TG 16:0_35:2

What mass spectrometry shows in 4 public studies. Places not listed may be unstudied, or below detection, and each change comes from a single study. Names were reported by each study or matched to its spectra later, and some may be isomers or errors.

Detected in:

- blood plasma (Homo sapiens); 2 studies
- blood serum (Homo sapiens); 1 study
- breast cancer cell lines (Homo sapiens); 1 study